Loquat (Eriobotrya japonica) honey compared with loquat floral nectar: negative-ion metabolites

Floral nectar collected directly from loquat flowers is compared here with mature loquat honey from nearby hives. In making honey, bees add enzymes such as invertase, which splits sucrose into glucose and fructose, and they concentrate the material and store it in the comb. Metabolites were measured by widely targeted UPLC-MS/MS in MRM mode in negative-ion mode.

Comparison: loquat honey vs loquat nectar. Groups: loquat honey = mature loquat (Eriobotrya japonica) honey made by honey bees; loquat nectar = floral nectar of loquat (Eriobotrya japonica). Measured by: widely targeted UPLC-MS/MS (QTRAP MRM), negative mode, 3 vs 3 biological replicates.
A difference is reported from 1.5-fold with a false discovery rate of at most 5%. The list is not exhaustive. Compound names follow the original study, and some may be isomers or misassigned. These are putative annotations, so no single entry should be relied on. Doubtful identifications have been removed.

Of 33 compounds compared, 5 were higher and 24 lower in “loquat honey” than in “loquat nectar”.

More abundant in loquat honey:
compound	fold change	replicates agreeing
Glucose (tentative)	18-fold	3/3
Arabinose (tentative)	8-fold	3/3
Phenyllactic acid	1.9-fold	3/3
Fructose (tentative)	1.6-fold	3/3

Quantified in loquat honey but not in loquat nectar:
name	replicates detected
Glucuronic acid (tentative)	3/3

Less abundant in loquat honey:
compound	fold change	replicates agreeing
5-p-Coumaroylquinic acid	61-fold	3/3
Cryptochlorogenic acid (tentative)	44-fold	3/3
Neochlorogenic acid (tentative)	39-fold	3/3
Chlorogenic acid (tentative)	37-fold	3/3
2-Isopropylmalic acid	20-fold	3/3
Ferulic acid (tentative)	20-fold	3/3
Vanillic acid	13-fold	3/3
Citric acid	8.4-fold	3/3
Cinnamic acid	8.4-fold	3/3
Isocitric acid	7.5-fold	3/3
Quinic acid	6.4-fold	3/3
Dihydrophaseic acid	6.1-fold	3/3
Tryptophan	5.6-fold	3/3
4-Hydroxybenzoic acid	4.1-fold	3/3
Fumaric acid	3.8-fold	3/3
Sorbitol	3.2-fold	3/3
Malic acid (tentative)	3.1-fold	3/3
Protocatechuic acid (tentative)	3.1-fold	3/3
Catechin	2.1-fold	3/3
Xanthine	1.8-fold	3/3
Abscisic acid	1.8-fold	3/3
Caffeic acid	1.7-fold	3/3
Hyperoside	1.6-fold	3/3
4-Hydroxybenzaldehyde	1.6-fold	3/3

The hydroxycinnamoylquinic acids, including 5-p-coumaroylquinic acid and the three caffeoylquinic isomers, are far lower in honey than in nectar. Ferulic, vanillic and cinnamic acids and citric and isocitric acid are also lower, while glucose is sharply higher. The honey came from beekeepers' hives and was stored before sampling, and it may include nectar from other plants. The nectar was filtered before analysis, so not every difference reflects bee processing alone. The three honey samples came from only two beekeepers, so they are not fully independent replicates.